== Metabolites annotated in blood plasma of older adults with and without sarcopenia ==

Blood plasma was collected from community-dwelling adults aged 60 and over in Santiago, Chile, some of whom had sarcopenia, the age-related loss of skeletal muscle mass and function. Metabolites were extracted with cold methanol and surveyed by untargeted reverse-phase liquid chromatography–tandem mass spectrometry in positive ion mode. Compounds were annotated from accurate mass and fragmentation spectra without matching to pure standards, so identities are putative.

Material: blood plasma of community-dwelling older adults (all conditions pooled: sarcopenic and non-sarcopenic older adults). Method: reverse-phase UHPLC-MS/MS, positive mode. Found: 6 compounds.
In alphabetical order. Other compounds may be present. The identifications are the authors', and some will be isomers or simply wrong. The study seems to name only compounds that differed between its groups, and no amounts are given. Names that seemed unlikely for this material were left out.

  Arachidonic acid
  Dihomo-gamma-linolenic acid
  FA 20:2
  FA 22:4
  LPC O-18:0
  MG 18:0

The annotated compounds include long-chain polyunsaturated fatty acids: the omega-6 acids arachidonic acid and dihomo-gamma-linolenic acid, and 20:2 and 22:4 species whose double-bond positions are not specified. They also include an ether-linked lysophosphatidylcholine and a monoacylglycerol.